Metabolites in culture medium from human VK2/E6E7 vaginal epithelial cells

VK2/E6E7 is a human vaginal epithelial cell line immortalized with the HPV16 E6 and E7 genes. The cells were cultured for 24 hours in antibiotic-free keratinocyte serum-free medium without bacteria before the medium was collected. This unexposed condition serves as the baseline for bacterial exposure experiments.

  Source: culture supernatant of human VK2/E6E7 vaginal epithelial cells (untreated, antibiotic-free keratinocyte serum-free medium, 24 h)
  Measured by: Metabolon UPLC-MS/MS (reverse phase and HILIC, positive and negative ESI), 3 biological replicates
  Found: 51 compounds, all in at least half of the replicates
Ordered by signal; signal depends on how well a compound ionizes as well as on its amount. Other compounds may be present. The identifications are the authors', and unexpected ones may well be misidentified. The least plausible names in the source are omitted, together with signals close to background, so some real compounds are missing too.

compound	found_in
Lactic acid	3/3
Ornithine	3/3
5'-Methylthioadenosine	3/3
Ketoleucine	3/3
3-Methyl-2-oxobutanoic acid	3/3
ADMA or SDMA	3/3
Cysteine-glutathione disulfide	3/3
Orotic acid	3/3
N1-Acetylspermidine	3/3
N-Acetylglutamic acid	3/3
3-Hydroxyisovaleric acid	3/3
Citric acid	3/3
Imidazoleacetic acid	3/3
N-Acetylalanine	3/3
Butyric acid or Isobutyric acid	3/3
Thymine	3/3
3-Methyl-2-oxovaleric acid	3/3
Guanine	3/3
3-Aminoisobutyric acid	3/3
Deoxyuridine	3/3
3-Hydroxy-3-methylglutaric acid	2/3
beta-Citrylglutamic acid	3/3
N-Formylmethionine	3/3
2-Hydroxy-3-methylbutyric acid	3/3
Guanidoacetic acid	3/3
3-Hydroxyisobutyric acid	2/3
N-Acetylaspartic acid	3/3
Pyridoxamine	2/3
Azelaic acid	2/3
Glutaric acid	3/3
Pseudouridine	3/3
PC 16:0_16:1 (tentative)	3/3
PE P-16:0/18:1 (tentative)	2/3
Glycerophosphoglycerol	3/3
Galactonic acid	3/3
N-Lactoylvaline	3/3
4-Hydroxyphenyllactic acid	3/3
Ribose 1-phosphate	3/3
N-Lactoylleucine	3/3
Isovaleric acid	2/3
Phe-Gly	2/3
Cyclo(His-Pro)	2/3
Inosine	3/3
Phosphocreatine	3/3
3'-AMP	3/3
5-Methyluridine	3/3
Leu-Gln (tentative)	2/3
2'-O-Methyluridine	3/3
Guanosine	3/3
Nicotinamide riboside	2/3
Dihydrouridine	2/3

Lactate is the leading signal, followed by ornithine, 5'-methylthioadenosine and the keto acids of leucine and valine, which cells produce by transaminating branched-chain amino acids. A few intact phospholipids are reported only tentatively. Ranks across compounds depend partly on how well each ionizes.